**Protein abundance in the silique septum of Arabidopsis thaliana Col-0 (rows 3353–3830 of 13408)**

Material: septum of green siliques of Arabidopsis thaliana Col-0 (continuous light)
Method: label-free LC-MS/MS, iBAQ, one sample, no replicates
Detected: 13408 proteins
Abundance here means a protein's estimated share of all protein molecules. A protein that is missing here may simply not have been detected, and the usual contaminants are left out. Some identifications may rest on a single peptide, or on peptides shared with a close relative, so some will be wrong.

rank	gene	name	amount (ppm)
3353	rpl33	Large ribosomal subunit protein bL33c	30
3354	RPN9B	26S proteasome non-ATPase regulatory subunit 13 homolog B	30
3355	VIP1	Transcription factor VIP1	30
3356	PEX4	Protein PEROXIN-4	30
3357	NOI4	Protein NOI4	30
3358	At4g13550	Uncharacterized protein At4g13550	30
3359	At3g22220	HAT transposon superfamily	30
3360	ATS1	Glycerol-3-phosphate acyltransferase, chloroplastic	30
3361	At5g45160	Protein ROOT HAIR DEFECTIVE 3 homolog 2	30
3362	SRP-54C	Signal recognition particle subunit SRP54 3	30
3363	GRXC3	Glutaredoxin-C3	30
3364	At5g35180	ENHANCED DISEASE RESISTANCE protein (DUF1336)	30
3365	AXR4	Protein AUXIN RESPONSE 4	30
3366	At3g01800	Ribosome-recycling factor, chloroplastic	30
3367	At5g05200	Uncharacterized aarF domain-containing protein kinase At5g05200, chloroplastic	30
3368	At1g07360	Zinc finger CCCH domain-containing protein 4	30
3369	At3g01850	Ribulose-phosphate 3-epimerase	30
3370	RBG6	Small ribosomal subunit protein mS86	30
3371	CP33	RNA-binding protein CP33, chloroplastic	30
3372	BGLU31	Beta-glucosidase 31	30
3373	SUN1	SUN domain-containing protein 1	30
3374	OEP24A	Outer envelope pore protein 24A, chloroplastic	30
3375	HISN2	Histidine biosynthesis bifunctional protein hisIE, chloroplastic	30
3376	At1g65020	At1g65020	30
3377	YSL6	Probable metal-nicotianamine transporter YSL6	30
3378	At4g38420	AT4G38420 protein	30
3379	MOS11	Protein MODIFIER OF SNC1 11	30
3380	At3g19240	Dem protein	30
3381	At3g03590	DM2 domain-containing protein	30
3382	HDT2	Histone deacetylase HDT2	30
3383	DEX1	Protein DEFECTIVE IN EXINE FORMATION 1	30
3384	At1g66680	AR401	30
3385	IMPA4	Importin subunit alpha-4	30
3386	At5g44380	Berberine bridge enzyme-like 24	30
3387	MSRA1	Peptide methionine sulfoxide reductase A1	30
3388	GLC	Acyltransferase GLAUCE	30
3389	UGT87A1	UDP-glycosyltransferase 87A1	30
3390	At4g29870	At4g29870	30
3391	ETFQO	Electron transfer flavoprotein-ubiquinone oxidoreductase, mitochondrial	30
3392	AT5G63060		30
3393	At2g20920	(thale cress) hypothetical protein	30
3394	At5g58640	(thale cress) hypothetical protein	30
3395	At1g79990	Coatomer subunit beta'-1	30
3396	TGD1	Protein TRIGALACTOSYLDIACYLGLYCEROL 1, chloroplastic	30
3397	TPR2	Topless-related protein 2	30
3398	TIC214	Protein TIC 214	30
3399	At5g11340	Acyl-CoA N-acyltransferases (NAT) superfamily protein	30
3400	P4H5	Prolyl 4-hydroxylase 5	29
3401	UBP1B	Oligouridylate-binding protein 1B	29
3402	CLPX3	CLP protease regulatory subunit CLPX3, mitochondrial	29
3403	GATB	Glutamyl-tRNA(Gln) amidotransferase subunit B, chloroplastic/mitochondrial	29
3404	FUC1	Alpha-L-fucosidase 1	29
3405	CHLI1	Magnesium-chelatase subunit ChlI-1, chloroplastic	29
3406	At1g75220	Sugar transporter ERD6-like 6	29
3407	UGT74E2	UDP-glycosyltransferase 74E2	29
3408	At3g21400	Dynein beta chain, ciliary protein	29
3409	NPC4	Non-specific phospholipase C4	29
3410	PUB1	Probable ubiquitin conjugation factor E4	29
3411	HPAT2	Hydroxyproline O-arabinosyltransferase 2	29
3412	VPS35A	Vacuolar protein sorting-associated protein 35A	29
3413	GER1	GDP-L-fucose synthase 1	29
3414	At4g24350	Phosphorylase superfamily protein	29
3415	REP	Rab escort protein 1	29
3416	B3GALT12	Probable beta-1,3-galactosyltransferase 12	29
3417	LTP10	Non-specific lipid-transfer protein 10	29
3418	At2g44870	Expressed protein	29
3419	GGP3	Gamma-glutamyl peptidase 3	29
3420	At1g53760	(thale cress) hypothetical protein	29
3421	AT4G23820		29
3422	ATJ2	Chaperone protein dnaJ 2	29
3423	At1g30910	MOSC domain-containing protein	29
3424	LSM6B	Sm-like protein LSM36B	29
3425	At4g27390	Uncharacterized protein AT4g27390	29
3426	RPL13AD	Large ribosomal subunit protein uL13w	29
3427	PVA42	Vesicle-associated protein 4-2	29
3428	ECA2	Calcium-transporting ATPase 2, endoplasmic reticulum-type	29
3429	At1g66070	Eukaryotic translation initiation factor 3 subunit J	29
3430	CRRSP38	Cysteine-rich repeat secretory protein 38	29
3431	At5g11890	EMB3135	29
3432	LCY1	Lycopene beta cyclase, chloroplastic	29
3433	EMB2768	Tyrosine--tRNA ligase, chloroplastic/mitochondrial	29
3434	At1g01080	RNA-binding (RRM/RBD/RNP motifs) family protein	29
3435	CML35	Probable calcium-binding protein CML35	29
3436	CXE18	Probable carboxylesterase 18	29
3437	At1g15790	F7H2.13 protein	29
3438	At4g16180	Uncharacterized protein	29
3439	CBC2	Serine/threonine-protein kinase 52	29
3440	At4g06744	Uncharacterized protein At4g06744	29
3441	At3g63260	non-specific serine/threonine protein kinase	29
3442	At4g12590	ER membrane protein complex subunit 3	29
3443	At4g23470	PLAC8 family protein	29
3444	At3g15900	(thale cress) hypothetical protein	29
3445	At2g25430	Putative clathrin assembly protein At2g25430	29
3446	At5g50150	AT5G50150 protein	29
3447	At4g26910	Dihydrolipoyllysine-residue succinyltransferase component of 2-oxoglutarate dehydrogenase complex 2, mitochondrial	29
3448	At1g22510	E3 ubiquitin-protein ligase RNF170	29
3449	At4g11790	Uncharacterized protein AT4g11790	29
3450	SSL1	Protein STRICTOSIDINE SYNTHASE-LIKE 1	29
3451	HPAT1	Hydroxyproline O-arabinosyltransferase 1	29
3452	At5g21060	Homoserine dehydrogenase	28
3453	AT5G42070		28
3454	CLPS3	Protein CLP1 homolog	28
3455	ACA11	Putative calcium-transporting ATPase 11, plasma membrane-type	28
3456	At2g38870	Protease inhibitor	28
3457	CALS9	Callose synthase 9	28
3458	At1g60070	AP-1 complex subunit gamma-2	28
3459	At4g01410	At4g01410	28
3460	ATG18A	Autophagy-related protein 18a	28
3461	At1g63830	PLAC8 family protein	28
3462	GGR	Heterodimeric geranylgeranyl pyrophosphate synthase small subunit, chloroplastic	28
3463	RIC7		28
3464	TIC100	Protein TIC 100	28
3465	SOQ1	Protein SUPPRESSOR OF QUENCHING 1, chloroplastic	28
3466	SRK2G	Serine/threonine-protein kinase SRK2G	28
3467	CBSCBS2	SNF1-related protein kinase regulatory subunit gamma-1-like	28
3468	EIF(ISO)4G1	Eukaryotic translation initiation factor isoform 4G-1	28
3469	TTG1	Protein TRANSPARENT TESTA GLABRA 1	28
3470	VTI11	Vesicle transport v-SNARE 11	28
3471	ZFN1	Zinc finger CCCH domain-containing protein 33	28
3472	At3g50520	Phosphoglycerate mutase-like protein 4	28
3473	MBF1B	Multiprotein-bridging factor 1b	28
3474	At1g22200	Endoplasmic reticulum vesicle transporter protein	28
3475	VSR7	Vacuolar-sorting receptor 7	28
3476	DF1	Trihelix transcription factor DF1	28
3477	At5g19630	Alpha/beta-Hydrolases superfamily protein	28
3478	At5g56380	FBD-associated F-box protein At5g56380	28
3479	STP13	Sugar transport protein 13	28
3480	NOP56		28
3481	At3g59020	Importin beta-like SAD2 homolog	28
3482	PRR1	Pinoresinol reductase 1	28
3483	SH3P2	SH3 domain-containing protein 2	28
3484	NRPB2	DNA-directed RNA polymerase II subunit 2	28
3485	CUTA	Protein CutA, chloroplastic	28
3486	At1g54500	At1g54500/F20D21_31	28
3487	CTU2	Cytoplasmic tRNA 2-thiolation protein 2	28
3488	At5g49215	Pectin lyase-like superfamily protein	28
3489	PP2AB1	Serine/threonine protein phosphatase 2A 55 kDa regulatory subunit B alpha isoform	28
3490	At5g55180	glucan endo-1,3-beta-D-glucosidase	28
3491	At1g64330	At1g64330	28
3492	GSTU17	Glutathione S-transferase U17	28
3493	PUR3	Phosphoribosylglycinamide formyltransferase, chloroplastic	28
3494	AT5G08580		28
3495	At5g11330	FAD-binding domain-containing protein	28
3496	PIFI	Protein POST-ILLUMINATION CHLOROPHYLL FLUORESCENCE INCREASE, chloroplastic	28
3497	At3g58600	Adaptin ear-binding coat-associated protein 1 NECAP-1	28
3498	TIC20-II	Protein TIC 20-II, chloroplastic	28
3499	PRF3	Profilin-3	28
3500	At5g61970	Signal recognition particle subunit SRP68	28
3501	At4g36440	G-protein coupled receptor	28
3502	At1g27090	(thale cress) hypothetical protein	28
3503	XK1	D-ribulose kinase	28
3504	TMN8	Transmembrane 9 superfamily member 8	28
3505	At4g34950	Uncharacterized protein	28
3506	At1g30760	Monolignol oxidoreductase AtBBE-like 13	28
3507	At2g29300	Tropinone reductase homolog At2g29300	28
3508	HSP90-3	Heat shock protein 90-3	28
3509	SRP14	Signal recognition particle 14 kDa protein	28
3510	SAL3	Probable 3'(2'),5'-bisphosphate nucleotidase 3	28
3511	NAP1;3	Nucleosome assembly protein 1;3	28
3512	S-ACP-DES1	Stearoyl-[acyl-carrier-protein] 9-desaturase 1, chloroplastic	28
3513	At5g18200	ADP-glucose phosphorylase	28
3514	AGT3	Alanine--glyoxylate aminotransferase 2 homolog 2, mitochondrial	28
3515	At5g36520	ECA1 gametogenesis related family protein	28
3516	NADP-ME3	NADP-dependent malic enzyme 3	28
3517	CIA1	Protein CIA1	28
3518	At3g07300	Translation initiation factor eIF2B subunit beta	27
3519	ABCG11	ABC transporter G family member 11	27
3520	NIC1	Nicotinamidase 1	27
3521	UBA2C	UBP1-associated protein 2C	27
3522	PAB5	Polyadenylate-binding protein 5	27
3523	At1g16860	Uncharacterized membrane protein At1g16860	27
3524	At1g23130	At1g23130/T26J12_10	27
3525	At5g02050	At5g02050	27
3526	ATTI4	Defensin-like protein 196	27
3527	At1g08370	mRNA-decapping enzyme-like protein	27
3528	AP17	AP-2 complex subunit sigma	27
3529	At4g32590	2Fe-2S ferredoxin-type domain-containing protein	27
3530	PUX5	Plant UBX domain-containing protein 5	27
3531	At2g25950	PITH domain protein (DUF1000)	27
3532	PDS5C	Sister chromatid cohesion protein PDS5 homolog C	27
3533	UMK1	Probable UMP-CMP kinase 1	27
3534	TRX9	Thioredoxin H9	27
3535	At2g40730	CTEXP	27
3536	TGD3	Protein TRIGALACTOSYLDIACYLGLYCEROL 3, chloroplastic	27
3537	EMB86	Alanine--tRNA ligase, chloroplastic/mitochondrial	27
3538	TIM23-2	Mitochondrial import inner membrane translocase subunit TIM23-2	27
3539	RTM1	Protein RESTRICTED TEV MOVEMENT 1	27
3540	At2g32600	At2g32600/T26B15.16	27
3541	RLT3	Homeobox-DDT domain protein RLT3	27
3542	ACBP1	Acyl-CoA-binding domain-containing protein 1	27
3543	At1g64390	Endoglucanase 6	27
3544	HY2	Phytochromobilin:ferredoxin oxidoreductase, chloroplastic	27
3545	BCAT2	Branched-chain-amino-acid aminotransferase 2, chloroplastic	27
3546	At2g35820	Uncharacterized protein At2g35820	27
3547	At5g03430	FAD synthase	27
3548	At3g45190	SIT4 phosphatase-associated family protein	27
3549	At3g17380	TRAF-like family protein	27
3550	CPK21	Calcium-dependent protein kinase 21	27
3551	At1g52780	RING-type E3 ubiquitin transferase	27
3552	WHY1	Single-stranded DNA-binding protein WHY1, chloroplastic	27
3553	CML50	Probable calcium-binding protein CML50	27
3554	SG1	protein SLOW GREEN 1, chloroplastic	27
3555	AHL13	AT-hook motif nuclear-localized protein 13	27
3556	CP29A	29 kDa ribonucleoprotein, chloroplastic	27
3557	DEK2	DEK domain-containing chromatin-associated protein 2	27
3558	At2g27290	At2g27290	27
3559	HCC1	Protein SCO1 homolog 1, mitochondrial	27
3560	BIG3	Brefeldin A-inhibited guanine nucleotide-exchange protein 3	27
3561	EXO84B	Exocyst complex component EXO84B	27
3562	CLPR2	ATP-dependent Clp protease proteolytic subunit-related protein 2, chloroplastic	27
3563	At1g15270	Uncharacterized protein At1g15270	27
3564	At1g72640	At1g72640	27
3565	SNF4	Sucrose nonfermenting 4-like protein	27
3566	CLMP1	Protein CLMP1	27
3567	EIF4B2	Eukaryotic translation initiation factor 4B2	27
3568	COX6B-3	Cytochrome c oxidase subunit 6b-3	27
3569	MKK5	Mitogen-activated protein kinase kinase 5	27
3570	At2g30695	peptidylprolyl isomerase	27
3571	SSL11	Protein STRICTOSIDINE SYNTHASE-LIKE 11	27
3572	CURT1D	Protein CURVATURE THYLAKOID 1D, chloroplastic	27
3573	OPT7	Oligopeptide transporter 7	27
3574	NCA1	Protein NCA1	27
3575	TOL6	TOM1-like protein 6	27
3576	NDA2	Internal alternative NAD(P)H-ubiquinone oxidoreductase A2, mitochondrial	26
3577	At1g70650	Uncharacterized protein	26
3578	PDR2	Probable manganese-transporting ATPase PDR2	26
3579	PAHX	Phytanoyl-CoA dioxygenase	26
3580	AAE13	Malonate--CoA ligase	26
3581	SARD4	Protein SAR DEFICIENT 4	26
3582	At4g24330	At4g24330	26
3583	At3g51730	Pulmonary surfactant-associated protein B	26
3584	CUL1	Cullin-1	26
3585	At4g10050	Protein phosphatase methylesterase 1	26
3586	NUDT7	Nudix hydrolase 7	26
3587	At1g06620	1-aminocyclopropane-1-carboxylate oxidase homolog 1	26
3588	FDH	3-ketoacyl-CoA synthase 10	26
3589	At4g28100	Uncharacterized GPI-anchored protein At4g28100	26
3590	MFL1	Protein MITOFERRINLIKE 1, chloroplastic	26
3591	At1g28580	GDSL esterase/lipase At1g28580	26
3592	RH35	DEAD-box ATP-dependent RNA helicase 35	26
3593	GC6	Golgin candidate 6	26
3594	PUX3	Plant UBX domain-containing protein 3	26
3595	ML5	Protein MEI2-like 5	26
3596	MAPR4	Membrane-associated progesterone-binding protein 4	26
3597	AGD9	Probable ADP-ribosylation factor GTPase-activating protein AGD9	26
3598	GSTU1	Glutathione S-transferase U1	26
3599	RPL17A	Large ribosomal subunit protein uL22z	26
3600	At5g44730	(thale cress) hypothetical protein	26
3601	At1g77700	Pathogenesis-related thaumatin superfamily protein	26
3602	CDC5	Cell division cycle 5-like protein	26
3603	At2g26210	Uncharacterized protein At2g26210	26
3604	SBT5.4	Subtilisin-like protease SBT5.4	26
3605	At1g78150	(thale cress) hypothetical protein	26
3606	At1g01725	Uncharacterized protein	26
3607	CAD7	Cinnamyl alcohol dehydrogenase 7	26
3608	ITPK4	Inositol 1,3,4-trisphosphate 5/6-kinase 4	26
3609	PFK1	ATP-dependent 6-phosphofructokinase 1	26
3610	RBP47B'	Polyadenylate-binding protein RBP47B'	26
3611	LUP1	Lupeol synthase 1	26
3612	PTL	Trihelix transcription factor PTL	26
3613	ASN2	Asparagine synthetase [glutamine-hydrolyzing] 2	26
3614	FTSH4	ATP-dependent zinc metalloprotease FTSH 4, mitochondrial	26
3615	LPA2	Protein LPA2	26
3616	At4g09040	Uncharacterized protein AT4g09040	26
3617	At2g20280	Zinc finger CCCH domain-containing protein 21	26
3618	NFS2	Cysteine desulfurase 1, chloroplastic	26
3619	At2g16460	Uncharacterized protein	26
3620	AT5G15140		26
3621	At1g33810	Uncharacterized protein	26
3622	At2g46630	Putative extensin	26
3623	AL7	PHD finger protein ALFIN-LIKE 7	26
3624	At1g43560	Thioredoxin Y2, chloroplastic	26
3625	At4g32285	Probable clathrin assembly protein At4g32285	26
3626	SAE2	SUMO-activating enzyme subunit 2	26
3627	At5g01800	Pulmonary surfactant-associated protein B	26
3628	IPMS2	2-isopropylmalate synthase 2, chloroplastic	26
3629	At5g52190	At5g52190	26
3630	At5g07340	Calnexin homolog 2	26
3631	RABA1E	Ras-related protein RABA1e	26
3632	FTIP3	FT-interacting protein 3	26
3633	At3g04780	PITH domain-containing protein At3g04780	26
3634	At1g22430	Alcohol dehydrogenase-like 1	25
3635	PP2AA3	Serine/threonine-protein phosphatase 2A 65 kDa regulatory subunit A gamma isoform	25
3636	STN8	Serine/threonine-protein kinase STN8, chloroplastic	25
3637	At1g19880	Regulator of chromosome condensation (RCC1) family protein	25
3638	XYL2	Putative alpha-xylosidase 2	25
3639	At5g66550	Maf-like protein	25
3640	TPR4		25
3641	At5g51010	Rubredoxin-like superfamily protein	25
3642	PDAT2	Putative phospholipid:diacylglycerol acyltransferase 2	25
3643	ESP1		25
3644	At1g75170	Sec14p-like phosphatidylinositol transfer family protein	25
3645	PER28	Peroxidase 28	25
3646	At2g23820	5'-deoxynucleotidase	25
3647	ALDH3I1	Aldehyde dehydrogenase family 3 member I1, chloroplastic	25
3648	At3g46220	E3 UFM1-protein ligase 1 homolog	25
3649	At5g56420	F-box/FBD/LRR-repeat protein At5g56420	25
3650	At1g50450	Saccharopine dehydrogenase NADP binding domain-containing protein	25
3651	At5g61240	Cf-5 disease resistance protein-like	25
3652	At2g44525	NADH dehydrogenase [ubiquinone] 1 alpha subcomplex assembly factor 3	25
3653	PRMT13	Probable histone-arginine methyltransferase 1.3	25
3654	SPT16	FACT complex subunit SPT16	25
3655	PAPP5	Serine/threonine-protein phosphatase 5	25
3656	MNS1	Mannosyl-oligosaccharide 1,2-alpha-mannosidase MNS1	25
3657	MFDX2	Adrenodoxin-like protein 2, mitochondrial	25
3658	At3g53650	Histone H2B.8	25
3659	GEBPL	GLABROUS1 enhancer-binding protein-like	25
3660	HSP70-16	Heat shock 70 kDa protein 16	25
3661	At2g30170	Probable protein phosphatase 2C 26	25
3662	CTL1	Chitinase-like protein 1	25
3663	ARASP2	Probable membrane metalloprotease ARASP2, chloroplastic	25
3664	At3g15180	ARM repeat superfamily protein	25
3665	RANGAP2	RAN GTPase-activating protein 2	25
3666	EMB2769		25
3667	RTNLB5	Reticulon-like protein B5	25
3668	GSTU28	Glutathione S-transferase U28	25
3669	At1g12380	DUF7963 domain-containing protein	25
3670	At4g03200	Uncharacterized protein At4g03200	25
3671	At2g37240	Thioredoxin-like protein AAED1, chloroplastic	25
3672	PER66	Peroxidase 66	25
3673	SCL30	Serine/arginine-rich SC35-like splicing factor SCL30	25
3674	CINV1	Alkaline/neutral invertase CINV1	25
3675	At1g64650	Molybdate-anion transporter	25
3676	MBP1	Myrosinase-binding protein 1	25
3677	GNTI	Alpha-1,3-mannosyl-glycoprotein 2-beta-N-acetylglucosaminyltransferase	25
3678	At5g01010	Uncharacterized protein At5g01010	25
3679	CYP706A6		25
3680	ACX1.2	Putative peroxisomal acyl-coenzyme A oxidase 1.2	25
3681	NF-YC11		25
3682	At3g08943	ARM repeat superfamily protein	25
3683	ASD2	Alpha-L-arabinofuranosidase 2	25
3684	RPP1C	Large ribosomal subunit protein P1y	25
3685	GAMMACAL2	Gamma carbonic anhydrase-like 2, mitochondrial	25
3686	At1g14010	Transmembrane emp24 domain-containing protein p24delta7	25
3687	TGD4	Protein TRIGALACTOSYLDIACYLGLYCEROL 4, chloroplastic	25
3688	At4g29360	Glucan endo-1,3-beta-glucosidase 12	25
3689	CPK5	Calcium-dependent protein kinase 5	25
3690	At3g53010	Carbohydrate esterase, putative (DUF303)	25
3691	PNSB1	Photosynthetic NDH subunit of subcomplex B 1, chloroplastic	25
3692	MPK3	Mitogen-activated protein kinase 3	25
3693	SYCO	Cysteine--tRNA ligase, chloroplastic/mitochondrial	25
3694	PABN2	Polyadenylate-binding protein 2	25
3695	SMC3	Structural maintenance of chromosomes protein 3	25
3696	LRR1	Leucine-rich repeat protein 1	25
3697	SCPL46	Serine carboxypeptidase-like 46	25
3698	At5g47540	Putative MO25-like protein At5g47540	24
3699	EDD1	Glycine--tRNA ligase, chloroplastic/mitochondrial 2	24
3700	CLSC5	Probable methyltransferase At1g29790	24
3701	At2g43590	Endochitinase At2g43590	24
3702	QQT2	GPN-loop GTPase QQT2	24
3703	At2g35830	AT2G35830 protein	24
3704	FAD2	Delta(12)-fatty-acid desaturase	24
3705	RAF1.1	Rubisco accumulation factor 1.1, chloroplastic	24
3706	SAR1B	Small COPII coat GTPase SAR1B	24
3707	CAS1	Cycloartenol synthase	24
3708	FSD2	Superoxide dismutase [Fe] 2, chloroplastic	24
3709	PMD1	Peroxisomal and mitochondrial division factor 1	24
3710	MO2	Monooxygenase 2	24
3711	AT4G22720		24
3712	At5g09620	Octicosapeptide/Phox/Bem1p family protein	24
3713	At3g01980	NAD(P)-binding Rossmann-fold superfamily protein	24
3714	At5g03345	Membrane magnesium transporter	24
3715	LTP11	Non-specific lipid-transfer protein 11	24
3716	At3g05600	soluble epoxide hydrolase	24
3717	OTU2	OVARIAN TUMOR DOMAIN-containing deubiquitinating enzyme 2	24
3718	EPSIN2	Clathrin interactor EPSIN 2	24
3719	CPN60B2	Chaperonin 60 subunit beta 2, chloroplastic	24
3720	NUP54	Nuclear pore complex protein NUP54	24
3721	SEC10a	Exocyst complex component SEC10a	24
3722	BSK5	Serine/threonine-protein kinase BSK5	24
3723	NUP93A	Nuclear pore complex protein NUP93A	24
3724	ndhK	NAD(P)H-quinone oxidoreductase subunit K, chloroplastic	24
3725	ABCC1	ABC transporter C family member 1	24
3726	LFR	Armadillo repeat-containing protein LFR	24
3727	VPS9A	Vacuolar protein sorting-associated protein 9A	24
3728	CAND7	Protein CANDIDATE G-PROTEIN COUPLED RECEPTOR 7	24
3729	AT1G51805		24
3730	NPF2.10	Protein NRT1/ PTR FAMILY 2.10	24
3731	At5g59250	D-xylose-proton symporter-like 3, chloroplastic	24
3732	ABCF3	ABC transporter F family member 3	24
3733	MBS2	Protein METHYLENE BLUE SENSITIVITY 2	24
3734	At3g02900	Low-density receptor-like protein	24
3735	AT5G42090		24
3736	SEC6	Exocyst complex component SEC6	24
3737	PBB2	Proteasome subunit beta type-7-B	24
3738	PEX14	Peroxisomal membrane protein PEX14	24
3739	SEC15B	Exocyst complex component SEC15B	24
3740	PDIL5-1	Protein disulfide-isomerase 5-1	24
3741	HINT4	Bifunctional adenosine 5'-phosphosulfate phosphorylase/adenylylsulfatase HINT4	24
3742	At5g28740	Uncharacterized protein	24
3743	ACC1	Acetyl-CoA carboxylase 1	24
3744	TUBB7	Tubulin beta-7 chain	24
3745	At3g56290	GATA-type transcription activator N-terminal domain-containing protein	24
3746	GET3B	ATPase GET3B	24
3747	At3g05500	REF/SRPP-like protein At3g05500	24
3748	TET3	Tetraspanin-3	24
3749	GEM	GLABRA2 expression modulator	24
3750	HSP70-15	Heat shock 70 kDa protein 15	24
3751	At4g17260	L-lactate dehydrogenase	24
3752	At5g48335	At5g48335	24
3753	MNS3	Mannosyl-oligosaccharide 1,2-alpha-mannosidase MNS3	24
3754	At5g18400	Anamorsin homolog	24
3755	RGLG1	E3 ubiquitin-protein ligase RGLG1	24
3756	RH12	DEAD-box ATP-dependent RNA helicase 12	24
3757	At4g12830	AT4g12830/T20K18_180	24
3758	At3g47000	Glycosyl hydrolase family protein	23
3759	At3g15410	Leucine-rich repeat (LRR) family protein	23
3760	PPCS1	Phosphopantothenate--cysteine ligase 1	23
3761	NUA	Nuclear-pore anchor	23
3762	LIR1	Light-regulated protein 1, chloroplastic	23
3763	At4g23620	Ribosomal protein L25/Gln-tRNA synthetase, anti-codon-binding domain-containing protein	23
3764	BT1	Adenine nucleotide transporter BT1, chloroplastic/mitochondrial	23
3765	SAD2	Importin beta-like SAD2	23
3766	GLCNAC1PUT1	UDP-N-acetylglucosamine diphosphorylase 1	23
3767	AAK6	Adenylate kinase isoenzyme 6 homolog	23
3768	AT5G51400		23
3769	PAO3	Polyamine oxidase 3	23
3770	ABCD1	ABC transporter D family member 1	23
3771	At5g14150	DUF642 domain-containing protein	23
3772	At3g07140	GPI transamidase component Gpi16 subunit family protein	23
3773	AT5G08570		23
3774	At5g27760	(thale cress) hypothetical protein	23
3775	CBSDUF2	DUF21 domain-containing protein At4g14230	23
3776	PRMT11	Protein arginine N-methyltransferase 1.1	23
3777	At1g76810	Translation initiation factor IF-2 like protein	23
3778	ACO4	1-aminocyclopropane-1-carboxylate oxidase 4	23
3779	RPS31	Small ribosomal subunit protein bTHXc	23
3780	At3g28720	(thale cress) hypothetical protein	23
3781	RPS15D	Small ribosomal subunit protein uS19x	23
3782	GYRA	DNA gyrase subunit A, chloroplastic/mitochondrial	23
3783	VPS51	Vacuolar protein sorting-associated protein 51 homolog	23
3784	PP16-1	16 kDa phloem protein 1	23
3785	PDLP5	Plasmodesmata-located protein 5	23
3786	At1g31830	Probable polyamine transporter At1g31830	23
3787	FTSH11	ATP-dependent zinc metalloprotease FTSH 11, chloroplastic/mitochondrial	23
3788	At1g21630	Calcium-binding EF hand family protein	23
3789	MAP1A	Methionine aminopeptidase 1A	23
3790	FAP3	Fatty-acid-binding protein 3, chloroplastic	23
3791	PAP20	Probable purple acid phosphatase 20	23
3792	At4g22360	SWIB complex BAF60b domain-containing protein	23
3793	OMA1	Mitochondrial metalloendopeptidase OMA1	23
3794	G6PD2	Glucose-6-phosphate 1-dehydrogenase 2, chloroplastic	23
3795	RABG3C	Ras-related protein RABG3c	23
3796	RP1	Pyruvate, phosphate dikinase regulatory protein 1, chloroplastic	23
3797	UPL2	E3 ubiquitin-protein ligase UPL2	23
3798	ABCG12	ABC transporter G family member 12	23
3799	COPT6	Copper transporter 6	23
3800	At1g43690	Uncharacterized protein At1g43690	23
3801	AT3G61980		23
3802	At3g10250	Histidine-tRNA ligase	23
3803	TH2	Bifunctional TH2 protein, mitochondrial	23
3804	PP2A8	Protein PHLOEM PROTEIN 2-LIKE A8	23
3805	COX11	Cytochrome c oxidase assembly protein COX11, mitochondrial	23
3806	VPS35C	Vacuolar protein sorting-associated protein 35C	23
3807	At3g12130	Zinc finger CCCH domain-containing protein 36	23
3808	RH7	DEAD-box ATP-dependent RNA helicase 7	23
3809	PRP31	U4/U6 small nuclear ribonucleoprotein Prp31 homolog	23
3810	E1-BETA-2	Pyruvate dehydrogenase E1 component subunit beta-3, chloroplastic	23
3811	SMC1	Structural maintenance of chromosomes protein 1	23
3812	ISA2	Isoamylase 2, chloroplastic	23
3813	At1g24350	AT1G24350 protein	23
3814	FKBP20-1	Peptidyl-prolyl cis-trans isomerase FKBP20-1	23
3815	ILA	Protein ILITYHIA	23
3816	AGO2	Protein argonaute 2	23
3817	ALKBH10B	RNA demethylase ALKBH10B	23
3818	At4g38225	Glycerol kinase	23
3819	RPP0C	Large ribosomal subunit protein uL10x	23
3820	AT3G59820		23
3821	TRS120	Trafficking protein particle complex II-specific subunit 120 homolog	23
3822	At5g03460	(thale cress) hypothetical protein	23
3823	RPS5B	Small ribosomal subunit protein uS7y	23
3824	At5g06660	Calcium load-activated calcium channel	23
3825	HDA15	Histone deacetylase 15	23
3826	AT5G40490		23
3827	ndhH	NAD(P)H-quinone oxidoreductase subunit H, chloroplastic	23
3828	At1g17220	Translation initiation factor IF-2, chloroplastic	23
3829	At5g58770	Dehydrodolichyl diphosphate synthase 2	23
3830	At1g29700	(thale cress) hypothetical protein	23